**Positive-ion lipid profile of 3-day-old Lysiphlebia japonica larvae**

Lysiphlebia japonica is a parasitoid wasp whose larvae feed inside the cotton-melon aphid. Larvae were dissected from parasitized aphids three days after oviposition and analysed whole. Parasitoid wasps are generally thought to rely on host-derived fatty acids rather than making their own. The positive-ion run captures triacylglycerols, the main storage fat, along with choline and ethanolamine phospholipids.

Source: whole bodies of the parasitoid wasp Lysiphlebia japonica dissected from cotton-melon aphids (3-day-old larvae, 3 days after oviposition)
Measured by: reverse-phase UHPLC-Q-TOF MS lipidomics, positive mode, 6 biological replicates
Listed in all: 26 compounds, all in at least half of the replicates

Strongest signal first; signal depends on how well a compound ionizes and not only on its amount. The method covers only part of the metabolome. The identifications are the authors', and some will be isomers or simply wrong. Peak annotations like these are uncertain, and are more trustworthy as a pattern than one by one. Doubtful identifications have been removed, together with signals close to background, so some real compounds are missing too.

TG 18:1_18:2_18:2
TG 18:0_18:1_18:1
TG 16:0_18:1_18:1
TG 18:1_18:1_18:2
TG 16:0_16:0_18:1
TG 16:0_18:1_18:2
TG 16:0_16:0_18:2
PC 18:1_18:2
TG 16:0_16:0_16:0
PE 18:0_18:2
LPE 18:1
LPE 18:2
PC 18:2_18:2
TG 16:0_16:0_16:1
PC 16:0_18:2
LPC 18:0
LPC 16:0
LPE 16:0
TG 16:1_16:1_18:1
TG 16:0_18:2_18:2
LPE 18:0
PE 18:1_18:1
PC 18:0_18:2
PC 16:1_18:2
PE 18:1_18:2
PE 16:0_18:2

Triacylglycerols dominate, led by TG 18:1_18:2_18:2 and TG 18:0_18:1_18:1, and most species carry C16 and C18 chains. Triacylglycerols ionize efficiently in positive mode, so their prominence reflects signal rather than amount. Host tissue from the dissection may contribute.